Mesotaenium endlicherianum metabolites after 2 hours of UV-B versus control light

Mesotaenium endlicherianum is a zygnematophyte, the group of streptophyte algae that is sister to land plants and is known for tolerating UV. Cells grown on solid medium were given UV-B (peak 311 nm, 1.7–2.9 W/m²) on top of growth light for 2 hours and compared with cells kept under growth light only for the same time. Metabolites were profiled by reversed-phase LC-MS in negative ion mode.

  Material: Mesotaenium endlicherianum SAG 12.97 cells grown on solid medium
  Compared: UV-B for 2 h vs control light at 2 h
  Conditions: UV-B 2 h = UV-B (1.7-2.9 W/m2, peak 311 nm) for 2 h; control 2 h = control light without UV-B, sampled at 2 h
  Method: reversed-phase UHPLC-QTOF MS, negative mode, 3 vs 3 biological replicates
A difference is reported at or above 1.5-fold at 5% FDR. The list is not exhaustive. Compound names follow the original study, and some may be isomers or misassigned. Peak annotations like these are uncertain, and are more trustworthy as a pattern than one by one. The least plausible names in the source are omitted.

Of 41 compounds tested, 16 were higher and 3 lower in “UV-B 2 h” than in “control 2 h”.

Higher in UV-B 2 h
molecule	fold	q
Xanthine	13-fold	0.002
Isoleucine	6.8-fold	0.001
Tryptophan	4.6-fold	0.001
5'-Methylthioadenosine	3.5-fold	0.002
Glycerol 3-phosphate	3.5-fold	0.002
Uridine	3.2-fold	0.008
Phenylalanine	3.1-fold	0.008
UDP-galactose	3-fold	0.003
Guanosine	2.9-fold	0.008
Tyrosine	2.2-fold	0.005
Serine	1.9-fold	0.008
Glutamic acid	1.7-fold	0.02
Threonine	1.7-fold	0.02
NAD+	1.7-fold	0.04
Ornithine	1.7-fold	0.03
Histidine	1.6-fold	0.03

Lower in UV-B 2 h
compound	fold	q
NADP+	2.1-fold	0.02
3-Phosphoglyceric acid	1.9-fold	0.02
Sedoheptulose 7-phosphate	1.9-fold	0.008

Xanthine shows the largest increase, followed by isoleucine, tryptophan, 5'-methylthioadenosine, glycerol 3-phosphate and uridine. Compounds that fall include NADP+, a redox cofactor, and the Calvin–Benson cycle intermediates 3-phosphoglyceric acid and sedoheptulose 7-phosphate.